# Perirenal adipose tissue lipids in wild-type Wuzhishan pigs (negative-ion mode)

Perirenal fat, the visceral depot surrounding the kidneys, was collected from adult female Wuzhishan minipigs after an overnight-plus fast. The animals were wild-type controls in a comparison with pigs lacking apolipoprotein E and the LDL receptor. Lipids were profiled by C30 reversed-phase LC-MS in negative-ion mode.

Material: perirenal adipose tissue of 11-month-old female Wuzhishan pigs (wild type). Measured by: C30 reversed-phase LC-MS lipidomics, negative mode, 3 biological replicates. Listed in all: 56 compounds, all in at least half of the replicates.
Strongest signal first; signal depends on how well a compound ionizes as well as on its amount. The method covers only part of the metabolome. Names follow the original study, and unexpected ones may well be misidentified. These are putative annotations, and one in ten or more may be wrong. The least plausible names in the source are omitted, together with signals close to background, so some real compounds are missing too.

| Rank | Name | Seen in |
| --- | --- | --- |
| 1 | Oleic acid | 3/3 |
| 2 | TG 18:0_18:1_18:1 | 3/3 |
| 3 | Arachidonic acid | 3/3 |
| 4 | LPE 20:4 | 3/3 |
| 5 | Stearic acid | 3/3 |
| 6 | Docosapentaenoic acid | 3/3 |
| 7 | FA 20:2 | 3/3 |
| 8 | Palmitic acid | 3/3 |
| 9 | LPC 18:2 | 3/3 |
| 10 | Cer 18:1;O2/24:0 | 3/3 |
| 11 | LPE 18:1 | 3/3 |
| 12 | Cer 18:1;O2/16:0 | 3/3 |
| 13 | MG 18:0 | 3/3 |
| 14 | Cholesterol sulfate | 3/3 |
| 15 | LPC 18:1 | 3/3 |
| 16 | Cer 18:1;O2/18:0 | 3/3 |
| 17 | Gondoic acid | 3/3 |
| 18 | PE P-18:1/22:6 | 3/3 |
| 19 | MG 16:0 | 3/3 |
| 20 | Cer 18:1;O2/22:0 | 3/3 |
| 21 | Adrenic acid | 3/3 |
| 22 | Cer 18:1;O2/23:0 | 3/3 |
| 23 | LPC 16:0 | 3/3 |
| 24 | DG 18:1_18:1 | 3/3 |
| 25 | DG 16:0_18:0 | 3/3 |
| 26 | PE P-18:0/20:5 | 3/3 |
| 27 | DG 18:1_18:2 | 3/3 |
| 28 | LPC 20:4 | 3/3 |
| 29 | Cer 18:1;O2/20:0 | 3/3 |
| 30 | DG 16:1_18:1 | 3/3 |
| 31 | CL 18:2_18:2_18:2_18:2 | 3/3 |
| 32 | LPE 22:4 | 3/3 |
| 33 | PE 16:0_22:6 | 3/3 |
| 34 | Gb3 18:1;O2/16:0 | 3/3 |
| 35 | DG 18:0_18:1 | 3/3 |
| 36 | PE P-18:0_20:4 | 3/3 |
| 37 | PS 18:1_22:6 | 3/3 |
| 38 | Cer 18:0;O2/16:0 | 3/3 |
| 39 | DG 18:0_18:0 | 3/3 |
| 40 | Palmitoleic acid | 3/3 |
| 41 | PE P-18:0/22:6 | 3/3 |
| 42 | Dihomo-gamma-linolenic acid | 3/3 |
| 43 | LPE 16:0 | 3/3 |
| 44 | HexCer 18:1;O2/16:0 | 3/3 |
| 45 | LPC 20:3 | 3/3 |
| 46 | LPI 20:4 | 3/3 |
| 47 | Cer 18:0;O2/22:0 | 3/3 |
| 48 | LPE 16:1 | 3/3 |
| 49 | Docosahexaenoic acid | 3/3 |
| 50 | LPE 22:6 | 3/3 |
| 51 | PE P-16:0/16:1 | 3/3 |
| 52 | Myristic acid | 3/3 |
| 53 | FA 24:1 | 3/3 |
| 54 | LPC 22:5 | 3/3 |
| 55 | LPC 16:1 | 3/3 |
| 56 | Palmitoylethanolamide | 2/3 |

Very-long-chain ceramide Cer 18:1;O2/24:0 and lysophosphatidylethanolamine 20:4 are among the stronger signals. Ion intensities in negative mode favour free acids, so ranks are not abundances.